# Metabolites of Nicotiana tabacum roots grown with chemical fertilizer only (positive ion mode)

Tobacco plants were grown in rhizoboxes with only mineral NPK fertilizer, as the reference treatment in a fertilizer comparison. Washed, freeze-dried roots were extracted with aqueous methanol and measured by widely targeted LC-MS/MS in positive ion mode. Compounds were called against a commercial MRM library.

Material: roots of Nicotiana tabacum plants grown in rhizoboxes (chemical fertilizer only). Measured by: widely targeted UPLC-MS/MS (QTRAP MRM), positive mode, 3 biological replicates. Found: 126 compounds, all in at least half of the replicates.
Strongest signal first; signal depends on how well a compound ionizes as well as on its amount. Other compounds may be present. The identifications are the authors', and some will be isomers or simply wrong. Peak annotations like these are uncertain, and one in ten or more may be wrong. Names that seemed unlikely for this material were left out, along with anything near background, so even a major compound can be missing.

Rank	Metabolite
1	Nicotine
2	Neochlorogenic acid
3	Phenylalanine
4	Tryptophan
5	LPC 18:2
6	Moupinamide (tentative)
7	N-Feruloyltyramine (tentative)
8	Scopolin
9	N-p-Coumaroyltyramine
10	Paprazine (tentative)
11	LPC 18:3
12	LPE 18:2
13	Val-Leu
14	Choline
15	Anabasine
16	LPC 18:1
17	Nornicotine
18	LPC 16:0
19	Leu-Leu
20	MG 18:3 (tentative)
21	MG 18:3
22	Feruloylputrescine
23	Glutamine
24	Isoleucine (tentative)
25	LPE 18:3
26	Nicotine 1-oxide
27	Ile-Phe
28	5'-Methylthioadenosine
29	Leucine (tentative)
30	Pyroglutamic acid
31	LPE 16:0
32	LPE 16:1 (tentative)
33	Proline (tentative)
34	Tyr-Leu
35	Adenosine (tentative)
36	Spermine
37	Pipecolic acid
38	Leu-Phe
39	Leu-Pro
40	Ile-Tyr
41	Guanosine
42	LPC 16:1 (tentative)
43	Monoacylglycerol 18:3 (tentative)
44	LPE 18:1 (tentative)
45	Adenine
46	p-Coumaroylputrescine
47	Ser-Ile
48	trans-4-Hydroxyproline
49	gamma-Glu-Leu
50	Pro-Leu
51	Guanine
52	Phe-Ile
53	N-Feruloyloctopamine (tentative)
54	Betaine
55	Phe-Ser
56	LPC 18:0
57	MG 18:2 (tentative)
58	Phe-Thr
59	Riboflavin
60	Cytidine
61	N-Caffeoyltyramine (tentative)
62	Tyrosine
63	Valine
64	Nicotinic acid ribonucleoside
65	Phosphocholine
66	Leu-Asp
67	Tyr-Val
68	Phe-Ala
69	Lys-Ala
70	MG 18:1
71	Nicosesquiterpene E
72	9-OxoODE
73	Cytosine
74	Val-Pro
75	Nicotinic acid
76	N6-Methyladenosine
77	Agmatine
78	N-Acetylputrescine
79	Leu-Arg
80	Val-Trp
81	Thiamine
82	Phe-Gln
83	Ser-Trp
84	Ornithine
85	Methionine
86	2,3'-Bipyridine
87	N-p-Coumaroylspermidine
88	Benzoic acid
89	3-Oxo-alpha-ionol malonylglucoside
90	Myosmine
91	Tyramine
92	Thymidine
93	Pro-Phe
94	Cycloartenol
95	Arg-Leu
96	LPE 18:0
97	Tyr-Gly (tentative)
98	Trp-Thr
99	Methionine sulfoxide
100	N-Acetylnornicotine
101	Trp-Arg
102	Aspartic acid
103	Thr-Trp
104	Pro-Asn
105	Coniferyl aldehyde
106	Scoparone
107	Trp-Phe
108	N1,N10-Dicoumaroylspermidine
109	Phe-Phe
110	MG 16:0 (tentative)
111	Pro-Asp
112	trans-Zeatin O-glucoside
113	Trp-Asn
114	4-Hydroxycinnamic acid
115	Biotin
116	cis-Zeatin riboside
117	3-Oxo-alpha-ionol 3'-(6''-malonyl)glucoside
118	Indole-3-acetic acid
119	Pro-Pro
120	Hypoxanthine
121	3-Oxo-alpha-ionol glucoside (tentative)
122	Cinnamic acid
123	Trigonelline
124	1-Methylnicotinamide
125	Caffeoyl-dihydrocaffeoyl spermidine
126	Bis(caffeoyl)spermidine

Nicotine heads the list, accompanied by nornicotine, anabasine and nicotine 1-oxide, which fits the root as the site of tobacco alkaloid synthesis. Hydroxycinnamic acid amides such as N-feruloyltyramine and N-p-coumaroyltyramine, aromatic amino acids and lysophospholipids also rank high. Ionization efficiency differs between compounds, so ranks are only approximate.